Ser-Lys

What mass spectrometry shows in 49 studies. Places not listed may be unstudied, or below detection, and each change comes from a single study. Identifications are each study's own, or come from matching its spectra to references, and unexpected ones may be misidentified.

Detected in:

• feces (Mus musculus)  3 studies
• feces (Homo sapiens)  2 studies
• intestinal contents (Larimichthys crocea)  2 studies
• liver (Mus musculus)  2 studies
• cecal contents (Mus musculus)  2 studies
• colon contents (Mus musculus)  2 studies
• intestinal contents (Acrossocheilus fasciatus)  1 study
• whole body (Anopheles coluzzii with Plasmodium falciparum)  1 study
• fruiting body (Auricularia heimuer)  1 study
• leaf (Avena sativa)  1 study
• liver (Bos grunniens)  1 study
• leaf (Camellia sinensis)  1 study
• intestinal contents (Cyprinus carpio)  1 study
• intestine (Eleutheronema tetradactylum)  1 study
• hepatopancreas (Eriocheir sinensis)  1 study
• cultured cells (Escherichia coli)  1 study
• cecal contents (Gallus gallus)  1 study
• cecum (Gallus gallus)  1 study
• leaf (Ginkgo biloba)  1 study
• leaf (Glycine max)  1 study
• root (Glycine max)  1 study
• seed (Glycine max)  1 study
• stem (Glycine max)  1 study
• cultured cells (Helicobacter pylori)  1 study
• saliva (Homo sapiens)  1 study
• biliary organoids (Homo sapiens)  1 study
• A2780/DDP cells (Homo sapiens)  1 study
• intestinal contents (Micropterus salmoides)  1 study
• hepatocellular carcinoma (Mus musculus)  1 study
• gut contents (Mus musculus)  1 study
• intestinal contents (Mus musculus)  1 study
• intestinal contents (Mus musculus with Escherichia coli)  1 study
• longissimus dorsi muscle (Oryctolagus cuniculus)  1 study
• longissimus dorsi muscle (Ovis aries)  1 study
• rhizome (Paris fargesii)  1 study
• rhizome (Paris forrestii)  1 study
• rhizome (Paris polyphylla var. yunnanensis)  1 study
• gill (Penaeus vannamei)  1 study
• cultured cells (Proteus mirabilis)  1 study
• midgut (Sesamia inferens)  1 study
• intestinal contents (Siniperca chuatsi)  1 study
• leaf (Zea mays)  1 study

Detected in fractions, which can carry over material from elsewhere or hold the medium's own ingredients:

• cultured cells, culture medium (Akkermansia muciniphila)  1 study
• culture medium (Enterobacter ludwigii)  1 study
• cultured cells, culture medium (Enterococcus faecium)  1 study
• cultured cells, culture medium (Gordonia sp. HAEJ-1)  1 study
• cultured cells, culture medium (Lacticaseibacillus rhamnosus)  1 study
• cultured cells, culture medium (Leucobacter sp. HA-1 with Gordonia sp. HAEJ-1)  1 study
• root, root exudates (Musa acuminata)  1 study
• cultured cells, culture medium (Rhizopus microsporus)  1 study
• cultured cells, culture medium (Saccharomyces cerevisiae)  1 study

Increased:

• feces of mice; DSS-induced colitis vs healthy: 2x (n=9)

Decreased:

• conditioned MRS medium of Lacticaseibacillus rhamnosus M2b cultures; uric acid (6400 µmol/L, 48 h) vs MRS medium alone: 1.6x (n=6)
• liver of male ICR mice; tetracycline vs saline: 1.9x (n=7)